# Negative-ion lipid profile of upper-layer back subcutaneous fat in wild-type Wuzhishan pigs

Pig back fat forms distinct outer and inner layers separated by fascia; this sample is the outer, upper layer. It was taken from fasted adult female wild-type Wuzhishan minipigs serving as controls for APOE/LDLR double-knockout pigs. Lipids were extracted with MTBE and analysed by C30 reversed-phase LC-MS in negative-ion mode.

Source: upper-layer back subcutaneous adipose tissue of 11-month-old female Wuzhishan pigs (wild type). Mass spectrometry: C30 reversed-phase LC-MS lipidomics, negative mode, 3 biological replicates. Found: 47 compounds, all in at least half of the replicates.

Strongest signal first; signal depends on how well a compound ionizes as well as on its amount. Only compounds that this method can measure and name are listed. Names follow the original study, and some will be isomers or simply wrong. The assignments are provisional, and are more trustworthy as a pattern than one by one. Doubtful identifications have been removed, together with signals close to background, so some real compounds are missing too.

name	seen in
Oleic acid	3/3
TG 18:2_18:2_18:2	3/3
LPE 20:4	3/3
Arachidonic acid	3/3
LPC 18:2	3/3
LPE 18:1	3/3
Docosapentaenoic acid	3/3
FA 20:2	3/3
Stearic acid	3/3
DG 18:1_18:1	3/3
MG 18:0	3/3
LPC 18:1	3/3
Palmitic acid	3/3
Cer 18:1;O2/16:0	3/3
DG 18:1_18:2	3/3
Adrenic acid	3/3
MG 16:0	3/3
LPC 20:4	3/3
DG 16:1_18:1	3/3
PE P-18:1/22:6	3/3
LPC 16:0	3/3
Cholesterol sulfate	3/3
Gondoic acid	3/3
PE P-18:0/20:5	3/3
LPE 22:4	3/3
Palmitoleic acid	3/3
GM3 18:1;O2/16:0	3/3
LPI 20:4	3/3
LPC 20:3	3/3
HexCer 18:1;O2/16:0	3/3
Gb3 18:1;O2/16:0	3/3
PE 16:0_22:6	3/3
PE P-18:0_20:4	2/3
LPE 16:0	3/3
Cer 18:1;O2/20:0	2/3
Dihomo-gamma-linolenic acid	3/3
PE P-18:0/22:6	3/3
PE P-16:0/16:1	3/3
LPE P-16:0	3/3
PS 18:1_22:6	3/3
LPE 16:1	3/3
Docosahexaenoic acid	3/3
LPC 16:1	3/3
LPE 22:6	3/3
LPC 22:5	3/3
Myristic acid	3/3
Palmitoylethanolamide	3/3

Oleic acid leads, and the top triacylglycerol here is trilinoleoylglycerol rather than a stearoyl-oleoyl species. Lysophospholipids, especially lysophosphatidylethanolamine 20:4 and 18:1 and lysophosphatidylcholine 18:2, rank high. Negative-mode signal favours free acids and lysolipids, so ranks are not amounts.